Fecal metabolites in tuberculosis with type 2 diabetes versus healthy adults (positive-ion LC-MS)

Stool from patients with pulmonary tuberculosis and type 2 diabetes was compared with stool from healthy volunteers by untargeted reversed-phase LC-MS/MS in positive ion mode. Ethambutol is a standard first-line antituberculosis drug, and patients with diabetes may also take glucose-lowering medication, so drug exposure differs between the groups along with disease.

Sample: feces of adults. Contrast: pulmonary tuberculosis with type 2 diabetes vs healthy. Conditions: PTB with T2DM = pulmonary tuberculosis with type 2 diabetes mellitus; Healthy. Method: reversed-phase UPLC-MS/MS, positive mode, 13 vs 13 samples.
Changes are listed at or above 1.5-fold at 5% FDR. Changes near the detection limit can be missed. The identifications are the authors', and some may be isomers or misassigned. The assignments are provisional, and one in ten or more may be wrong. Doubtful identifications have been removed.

Of 86 compounds compared, 5 were higher and 1 lower in “PTB with T2DM” than in “Healthy”.

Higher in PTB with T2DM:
Ethambutol: 140×, 13/13 agree; Taurine: 12×, 12/13 agree; Tyramine: 11×, 13/13 agree; Putrescine: 4.4×, 12/13 agree; Pyroglutamic acid: 3.2×, 12/13 agree.

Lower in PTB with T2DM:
5-Hydroxyindoleacetic acid: 5.5×, 13/13 agree.

Ethambutol is among the largest increases, showing that these patients were under antituberculosis treatment, so other differences may reflect therapy as well as disease. Tyramine and putrescine, bacterial decarboxylation products of tyrosine and ornithine, are higher along with taurine, while 5-hydroxyindoleacetic acid is lower.